Title: Metabolites identified in goat skeletal muscle by positive-mode LC-MS

Intercostal, biceps femoris and longissimus dorsi muscles were sampled from Liaoning cashmere goats, a dual-purpose cashmere and meat breed, at 6, 12 and 18 months of age. Metabolites were extracted with cold methanol and water and analysed by reversed-phase UHPLC coupled to high-resolution tandem mass spectrometry in positive ion mode. Identities come from accurate-mass and fragment-spectrum matching against public and in-house databases. The list pools all muscles and ages and carries no quantities.

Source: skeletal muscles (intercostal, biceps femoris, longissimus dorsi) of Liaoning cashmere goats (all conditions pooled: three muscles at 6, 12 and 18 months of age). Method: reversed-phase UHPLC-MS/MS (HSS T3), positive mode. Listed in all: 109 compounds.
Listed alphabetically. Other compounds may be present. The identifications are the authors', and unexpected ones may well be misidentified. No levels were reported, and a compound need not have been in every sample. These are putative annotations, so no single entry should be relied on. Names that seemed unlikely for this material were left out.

• 2-Methylbutyrylcarnitine
• 3-Hydroxyisovalerylcarnitine
• 3-Methylhistidine
• 4-Hydroxyproline
• 5'-Methylthioadenosine
• Adenosine
• Ala-Tyr
• Alanine
• AMP
• Arg-Phe
• Asn-Ile
• Asn-Leu
• Asp-Ile
• Asp-Leu
• Asp-Val
• Betaine
• CAR 10:0
• CAR 10:1
• CAR 12:0
• CAR 14:0
• CAR 16:0
• CAR 18:0
• CAR 2:0
• CAR 3:0
• CAR 4:0
• CAR 4:0;OH
• CAR 5:0
• CAR 6:0
• CAR 8:0
• Carnitine
• Carnosine
• Creatine
• Cys-Gly
• Cytidine
• Deoxycarnitine
• dGMP
• FAD
• gamma-Glu-Ala
• gamma-Glu-Leu
• Gln-Ala
• Gln-Ile
• Glu-Leu
• Glu-Tyr
• Glu-Val
• Glucose 1-phosphate
• Glutamic acid
• Glutathione disulfide
• Gly-Leu
• Gly-Val
• Glycerophosphoethanolamine
• Guanine
• Hippuric acid
• Histidine
• Hypoxanthine
• Ile-Ala
• Ile-Gln
• Ile-Gly
• Ile-Ile
• Ile-Leu
• Ile-Met
• Ile-Phe
• Ile-Thr
• Isoleucine
• Leu-Gln
• Lys-Ala
• Lys-Gly
• Malic acid
• Met-Asp
• Met-Phe
• Methionine
• MG 18:1
• MG 18:2
• N-Acetylaspartic acid
• N-Acetylhistidine
• N-Methylhistidine
• N6-Methyllysine
• NAD+
• NADH
• Nicotinamide
• Ornithine
• Pantetheine 4'-phosphate
• Pantothenic acid
• PC 16:0/P-18:1
• PC 16:0_18:1
• PC 18:0_18:2
• PC O-16:0_22:6
• Phe-Gly
• Phenylacetylglycine
• Phosphocholine
• Pro-Asp
• Pro-Ile
• Pro-Leu
• Pro-Lys
• Pro-Phe
• Pro-Val
• Proline
• S-Adenosylhomocysteine
• S-Adenosylmethionine
• Ser-Leu
• SM 18:1;O2/16:0
• Spermine
• Sphinganine
• Succinylcarnitine
• Thr-Leu
• Thr-Phe
• Tryptophan
• Uracil
• Val-Ile
• Val-Lys

A series of acylcarnitines, from acetylcarnitine up to stearoylcarnitine, was detected alongside free carnitine, in keeping with fatty-acid oxidation in muscle mitochondria. Creatine, carnosine and 3-methylhistidine, a marker of myofibrillar protein breakdown, are also characteristic of skeletal muscle. Hippuric acid and phenylacetylglycine are glycine conjugates of gut-microbial aromatic products and most likely reach the muscle through the blood.